## Polar metabolites detected by reverse-phase positive-mode LC-MS in human colostrum

This list comes from untargeted profiling of human colostrum collected on day 3 after term delivery from obese and normal-weight mothers. The study looked for milk metabolites that differ with maternal obesity and went on to focus on the pyrimidine nucleotide uridine 5'-monophosphate (UMP), found at lower levels in milk from obese mothers. This reverse-phase, positive-ion method covers amino acids, small peptides, nucleosides and nucleotides, carnitines and polyamines. It names what was identified across all samples and gives no amounts.

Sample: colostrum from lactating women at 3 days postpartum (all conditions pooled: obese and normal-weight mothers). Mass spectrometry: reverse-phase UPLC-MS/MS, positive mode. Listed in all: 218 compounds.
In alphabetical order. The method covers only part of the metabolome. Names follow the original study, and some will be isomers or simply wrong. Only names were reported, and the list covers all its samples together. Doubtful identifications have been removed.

1-Methyl-4-imidazoleacetic acid
1-Methyladenine
1-Methyladenosine
1-Methylhistamine
1-Methylhistidine
1-Methylhypoxanthine
1-Methylinosine
1-Methylnicotinamide
1-Pyrroline-5-carboxylic acid
1-Ribosylimidazoleacetic acid (tentative)
2'-CMP or 3'-CMP
2'-O-Methylcytidine
2-Aminobutyric acid
2-Piperidone
2-Pyrrolidinone
3-Amino-2-piperidone
3-Aminoisobutyric acid
3-Hydroxybutyrylcarnitine
3-Hydroxyhexanoylcarnitine
3-Methylcytidine
3-Methylglutarylcarnitine
4-Guanidinobutanoic acid
5'-Methylthioadenosine
5-Aminopentanoic acid
5-Aminovaleric acid betaine
5-Hydroxylysine
5-Methylcytidine
5-Methylcytosine
5-Methylthioribose (tentative)
7-Methylguanine
7-Methylguanosine
7-Methyluric acid
Acetylglycine
Adenine
Adenosine
ADMA or SDMA
Agmatine
AICAR
Ala-Leu
Alanine
AMP
Anthranilic acid
Arginine
Argininic acid (tentative)
Argininosuccinic acid
Asparagine
Aspartic acid
beta-Alanine
Betaine
Cadaverine
Caffeine
CAR 3:0
CAR 3:0;DC
CAR 4:0
CAR 4:0;DC
CAR 5:0
CAR 5:0;DC
CAR 6:0
CAR 6:0;DC
CAR 6:0;OH
Carnitine
Choline
cis-Urocanic acid
Citrulline
CMP
Creatine
Creatinine
Cyclo(Gly-Pro)
Cystathionine
Cysteine-glutathione disulfide
Cysteinylglycine disulfide
Cytidine
Cytosine
Deoxycarnitine
Deoxycytidine
Dihydroxyacetone phosphate
Dimethylglycine
epsilon-(gamma-Glutamyl)lysine
Ergothioneine
Formiminoglutamic acid
Fructoselysine
Fucose
GABA
Galactosylhydroxylysine
gamma-Carboxyglutamic acid
gamma-Glu-Gln
gamma-Glu-Glu
gamma-Glu-His
gamma-Glu-Ile (tentative)
gamma-Glu-Leu
gamma-Glu-Lys
gamma-Glu-Met
gamma-Glu-Phe
gamma-Glu-Ser
gamma-Glu-Thr
gamma-Glu-Val
gamma-Glutamyl-2-aminobutyric acid
Glutamic acid
Glutamine
Glutathione
Glutathione disulfide
Gly-Leu
Gly-Val
Glycerol 3-phosphate
Glycerophosphocholine
Glycerophosphoethanolamine
Glycerophosphoserine (tentative)
Glycine
GMP
Guanidoacetic acid
Guanine
Hercynine (tentative)
Histamine
Homoarginine
Hydroxytrimethyllysine (tentative)
Hypaphorine
Hypotaurine
Hypoxanthine
Imidazoleacetic acid
Imidazolelactic acid
Imidazolepropionic acid
Indole-3-carboxaldehyde
Isoleucine
Kynurenine
Leu-Gln (tentative)
Leu-Gly
Leucine
Levulinoylcarnitine
Lys-Leu
Lysine
Methionine
Methionine sulfoxide
Methylguanidine
Methylsuccinoylcarnitine
Mevalonolactone
N,N-Dimethylalanine
N-Acetylarginine
N-Acetylasparagine
N-Acetylcadaverine
N-Acetylhexosamine
N-Acetylhistamine
N-Acetylhistidine
N-Acetylisoputreanine (tentative)
N-Acetylmethionine sulfoxide
N-Acetylneuraminic acid
N-Acetylputrescine
N-Formylkynurenine
N-Lactoylhistidine
N-Methylproline
N-Monomethylarginine
N1,N12-Diacetylspermine
N1,N8-Diacetylspermidine (tentative)
N1-Acetylspermidine or N8-Acetylspermidine
N1-Acetylspermine
N1-Methyl-2-pyridone-5-carboxamide
N1-Methyl-4-pyridone-3-carboxamide
N2,N2-Dimethylguanosine
N2-Acetyl-N6,N6-dimethyllysine
N2-Acetylornithine
N4-Acetylcytidine
N6,N6,N6-Trimethyllysine
N6,N6-Dimethyllysine
N6-Carboxymethyllysine
N6-Methyladenosine
N6-Methyllysine
Nicotinamide
Nicotinamide riboside
Nicotinic acid
Nicotinic acid riboside
NMN
o-Tyrosine
Ophthalmic acid
Ornithine
Oxindolylalanine
Pantetheine
Phe-Ala
Phenethylamine
Phenylalanine
Phosphate
Phosphocholine
Pi-Methylimidazoleacetic acid
Pipecolic acid
Pro-Ala
Pro-Gly
Pro-Hyp
Proline
Putrescine
Pyridoxal
Pyridoxamine
Pyroglutamine (tentative)
S-Adenosylmethionine
S-Methylcysteine sulfoxide
Saccharopine
Sarcosine
Serine
Spermidine
Stachydrine
Succinylcarnitine
Taurine
Theobromine
Thiamine
Thr-Phe
Threonine
Tiglylcarnitine
trans-4-Hydroxyproline
Trigonelline
Trimethylamine N-oxide
Tryptophan
Tyramine
Tyrosine
UMP
Urea
Urocanic acid
Val-Gln
Val-Leu
Valine
Xanthopterin
Xanthurenic acid

Free nucleotides, including UMP, CMP, AMP, GMP and NMN, are detected alongside many nucleosides and modified nucleosides. The list also holds free carnitine with short-chain acylcarnitines, polyamines such as spermidine and putrescine with acetylated polyamines, and a range of gamma-glutamyl dipeptides. Caffeine, theobromine and trigonelline most likely come from the mother's diet.